# Eugenol sulfate

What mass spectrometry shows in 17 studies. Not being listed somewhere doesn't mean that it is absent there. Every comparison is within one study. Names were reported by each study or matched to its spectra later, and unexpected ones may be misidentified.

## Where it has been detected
• blood plasma (Homo sapiens)  11 studies
• blood serum (Homo sapiens)  5 studies
• urine (Homo sapiens)  3 studies

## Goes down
• urine (spot and 24-h) of adults in an inpatient feeding trial | ultra-processed diet vs unprocessed diet (2 weeks each, crossover) | 2.6× (n=20)